## Adenylosuccinic acid

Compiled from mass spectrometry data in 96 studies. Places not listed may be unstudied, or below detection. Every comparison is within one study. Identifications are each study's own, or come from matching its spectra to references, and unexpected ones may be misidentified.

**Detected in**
- liver (Mus musculus)	9 studies
- brain (Mus musculus)	5 studies
- heart (Mus musculus)	4 studies
- cerebral cortex (Mus musculus)	3 studies
- liver (Eleutheronema tetradactylum)	2 studies
- cultured cells (Escherichia coli)	2 studies
- HEK293 cells (Homo sapiens)	2 studies
- AGS cells (Homo sapiens)	2 studies
- RAW264.7 cells (Mus musculus)	2 studies
- gastrocnemius muscle (Mus musculus)	2 studies
- liver (Rattus norvegicus)	2 studies
- cultured cells (Saccharomyces cerevisiae)	2 studies
- cultured cells (Salmonella enterica)	2 studies
- cultured cells (Staphylococcus aureus)	2 studies
- abdomen (Apis mellifera)	1 study
- mycelium (Aspergillus fumigatus)	1 study
- hemolymph (Bombus terrestris)	1 study
- whole organism (Bombyx mori)	1 study
- whole larva (Bombyx mori)	1 study
- cultured cells (Candida albicans)	1 study
- cultured cells (Chlorella)	1 study
- CHO cells (Cricetulus griseus)	1 study
- gut (Eisenia fetida)	1 study
- cultured cells (Enterococcus faecalis)	1 study
- mycelium (Fusarium oxysporum)	1 study
- lung (Gallus gallus)	1 study
- lung (Gallus gallus with Avian orthoavulavirus 1)	1 study
- heart (Homo sapiens)	1 study
- HL-60 cells (Homo sapiens)	1 study
- HepG2 cells (Homo sapiens)	1 study
- HCT116 cells (Homo sapiens)	1 study
- HK-2 cells (Homo sapiens)	1 study
- left atrial appendage (Homo sapiens)	1 study
- pluripotent stem cells (Homo sapiens)	1 study
- definitive endoderm (Homo sapiens)	1 study
- gastric cancer cell lines (Homo sapiens)	1 study
- H1975 cells (Homo sapiens)	1 study
- Ramos cells (Homo sapiens)	1 study
- patient-derived xenograft tumor (Homo sapiens with Mus musculus)	1 study
- MIA PaCa-2 cells (Homo sapiens)	1 study
- SCC13 cells (Homo sapiens)	1 study
- MCF-7 cells (Homo sapiens)	1 study
- MDA-MB-231 cells (Homo sapiens)	1 study
- small cell lung cancer cells (Homo sapiens)	1 study
- Lu-139 xenograft tumor (Homo sapiens with Mus musculus)	1 study
- xenograft tumor (Homo sapiens with Mus musculus)	1 study
- glioblastoma xenograft (Homo sapiens with Mus musculus)	1 study
- pancreas (Homo sapiens)	1 study
- ISE6 cells (Ixodes scapularis)	1 study
- ISE6 cells (Ixodes scapularis with Anaplasma phagocytophilum)	1 study
- ISE6 cells (Ixodes scapularis with Borrelia burgdorferi)	1 study
- ISE6 cells (Ixodes scapularis with Rickettsia buchneri)	1 study
- cultured cells (Komagataella phaffii)	1 study
- anterior insular cortex (Macaca fascicularis)	1 study
- parietal cortex (Macaca fascicularis)	1 study
- primary visual cortex (Macaca fascicularis)	1 study
- colon (Macaca fascicularis)	1 study
- cultured cells (Microcystis aeruginosa)	1 study
- blood plasma (Mus musculus)	1 study
- stomach (Mus musculus)	1 study
- heart left ventricle (Mus musculus)	1 study
- hippocampus (Mus musculus)	1 study
- lung (Mus musculus)	1 study
- NIH-3T3 cells (Mus musculus)	1 study
- epididymal white adipose tissue (Mus musculus)	1 study
- skeletal muscle (Mus musculus)	1 study
- visceral white adipose tissue (Mus musculus)	1 study
- embryonic stem cells (Mus musculus)	1 study
- prostate (Mus musculus)	1 study
- placenta (Mus musculus)	1 study
- quadriceps muscle (Mus musculus)	1 study
- embryonic fibroblasts (Mus musculus)	1 study
- macrophages (Mus musculus)	1 study
- striatum (Mus musculus)	1 study
- cultured cells (Nostoc sp.)	1 study
- longissimus dorsi muscle (Ovis aries)	1 study
- cultured cells (Prochlorococcus marinus)	1 study
- cultured cells (Pseudomonas protegens)	1 study
- cultured cells (Pseudomonas umsongensis)	1 study
- brain (Rattus norvegicus)	1 study
- INS-1 cells (Rattus norvegicus)	1 study
- cultured cells (Streptococcus pneumoniae)	1 study
- heart (Sus scrofa)	1 study
- immature Sertoli cells (Sus scrofa)	1 study
- cultured cells (Synechococcus sp.)	1 study
- mycelium (Verticillium dahliae)	1 study

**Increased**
- brain of ICR mice; Coxsackievirus A6 infection (5 dpi) vs uninfected: 1.9× (n=6)
- brain of mice; high-fat diet vs normal diet: 1.7× (n=5)
- cells of the marine bacterium Roseovarius nubinhibens ISM grown in marine basal medium; 4-hydroxybenzoate vs pyruvate as sole carbon source: 2.6× (n=6)
- Streptococcus pneumoniae D39 cells grown in chemically defined medium; manganese stress vs untreated: 7.4× (n=6)
- liver of mouse embryos in late gestation; embryonic day 19.5 vs 15.5: 2.6× (n=6)
- liver of C57BL/6 mice; postnatal day 56 vs postnatal day 21, vehicle-treated: 4.8× (n=6)
- human PC-3M prostate cancer cells; KMT9α siRNA knockdown vs control siRNA (72 h): quantified only in KMT9α knockdown (n=6)
- mouse RAW 264.7 macrophage cells; DMXAA (6 h) vs unstimulated: 2.6× (n=3)
- skeletal muscle of adult male C57BL/6J mice; high-fat diet vs standard diet, wild type: 2× (n=5)
- Lu-139 small cell lung carcinoma xenograft tumours grown subcutaneously in NOG mice; GNE-617 (collected day 5) vs no inhibitor, both on niacin-free diet: 1.5× (n=5)

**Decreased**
- brain of rats; middle cerebral artery occlusion stroke vs sham surgery: 1.8× (n=6)
- Streptococcus pneumoniae D39 cells grown in chemically defined medium; spxB mutant vs wild type: 6.9× (n=6)
- Escherichia coli K-12 cells grown in shake flasks; stationary phase (1 d) vs exponential phase, on glucose: 4.1× (n=3)
- Escherichia coli K-12 cells grown in shake flasks; stationary phase (3 d) vs exponential phase, on glucose: 2× (n=3)
- definitive endoderm cells differentiated from human pluripotent stem cells vs human pluripotent stem cells; definitive endoderm vs pluripotent stem cells, wild type: 5.3× (n=8)
- immortalized mouse embryonic fibroblasts (Pkm2 floxed, Cre-ER); Pkm2 knockout (4-hydroxytamoxifen-induced Cre-ER) vs wild type: 2× (n=4)
- hearts of mice; cardiomyocyte-specific Zeb1 knockout vs Zeb1 fl/fl littermates: 8.7× (n=6)
- left ventricular myocardium of male C57BL/6J mice; myocardial ischemia-reperfusion (infarct border zone) vs sham: 4.1× (n=8)
- human Hep-G2 hepatoblastoma cells; 3-bromopyruvate (2 h) vs water vehicle: 1.6× (n=4)
- human Hep-G2 hepatoblastoma cells; menadione (2 h) vs DMSO vehicle: 5.1× (n=4)
- human Hep-G2 hepatoblastoma cells; antimycin A (2 h) vs DMSO vehicle: 4.2× (n=4)
- pancreatic tissue from patients with pancreatic ductal adenocarcinoma; PDAC tumor vs non-tumor pancreatic tissue: 2.9× (n=33)
- mouse RAW 264.7 macrophage cells; LPS (1 µg/ml, 24 h) vs vehicle: 2.3× (n=7)